**Tunicamycin-induced changes in apolar lipids of wild-type Arabidopsis seedling roots**

Wild-type Col-0 Arabidopsis seedlings were grown for 14 days on medium containing 100 ng/ml tunicamycin, or on the DMSO solvent alone, and their roots were harvested. Tunicamycin blocks N-linked glycosylation in the endoplasmic reticulum. The resulting build-up of misfolded proteins causes chronic ER stress and activates the unfolded protein response, in which IRE1 kinases splice the mRNA of the transcription factor bZIP60. Apolar lipids were profiled by reversed-phase LC-MS/MS in positive mode.

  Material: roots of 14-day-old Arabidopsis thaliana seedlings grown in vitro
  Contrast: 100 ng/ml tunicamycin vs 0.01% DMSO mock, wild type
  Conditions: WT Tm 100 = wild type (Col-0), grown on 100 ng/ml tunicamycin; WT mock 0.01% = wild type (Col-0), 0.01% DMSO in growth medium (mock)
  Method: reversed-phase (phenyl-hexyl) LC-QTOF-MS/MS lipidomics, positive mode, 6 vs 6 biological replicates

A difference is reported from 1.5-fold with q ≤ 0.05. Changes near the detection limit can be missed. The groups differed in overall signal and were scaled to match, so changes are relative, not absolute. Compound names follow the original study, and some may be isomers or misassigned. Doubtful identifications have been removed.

Of 97 compounds tested, 6 were higher and none lower in “WT Tm 100” than in “WT mock 0.01%”.

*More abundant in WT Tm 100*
  PG 34:1  2.2-fold, 6/6 agree
  PG 34:2  1.9-fold, 6/6 agree
  PE 36:2  1.7-fold, 6/6 agree
  PG 34:3  1.6-fold, 6/6 agree
  PE 36:3  1.5-fold, 6/6 agree
  PE 34:4  1.5-fold, 6/6 agree

The species that rise are a few phosphatidylglycerols and phosphatidylethanolamines, and all the increases are moderate. Membrane phospholipid synthesis is commonly linked to ER expansion during the unfolded protein response.